# N2-Methylguanine

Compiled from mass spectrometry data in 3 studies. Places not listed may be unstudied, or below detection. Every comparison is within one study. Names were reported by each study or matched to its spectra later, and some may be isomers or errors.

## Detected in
• hindgut (Apis mellifera): 1 study
• blood plasma (Homo sapiens): 1 study
• feces (Mus musculus): 1 study